**Small-molecule profile of human HepG2 liver cancer cells in 5 mM glucose medium (3 h)**

HepG2 is a human hepatocellular carcinoma line widely used as a model of liver cells. These cells were grown in low-glucose (5 mM) DMEM with fetal bovine serum and sampled 3 h after a medium change, as the untreated reference of a metformin time course. Metabolites were extracted from washed cells and profiled by gas chromatography-mass spectrometry after chemical derivatization.

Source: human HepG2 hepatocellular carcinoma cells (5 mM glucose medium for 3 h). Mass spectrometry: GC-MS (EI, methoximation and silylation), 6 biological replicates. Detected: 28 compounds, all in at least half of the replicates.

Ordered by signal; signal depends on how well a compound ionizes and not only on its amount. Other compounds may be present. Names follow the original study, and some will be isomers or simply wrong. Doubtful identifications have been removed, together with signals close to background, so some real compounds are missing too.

Glycine; Glutamic acid; Tyrosine; Serine; Threonine; Phenylalanine; Glutamine; Tryptophan; Taurine; Leucine; Valine; Putrescine; Isoleucine; AMP; Lysine; Alanine; Aspartic acid; Oleic acid; Citric acid; Adenine; Cysteine; Malic acid; Pantothenic acid; Ornithine; Fructose; Succinic acid.
Hypoxanthine; Adenosine.

Free amino acids lead the list, with glycine and glutamic acid at the top and taurine and putrescine also prominent. Tyrosine and the essential amino acids phenylalanine and tryptophan rank high, which may partly reflect uptake from the culture medium. TCA-cycle acids such as citric, malic and succinic acid sit lower in the ranking.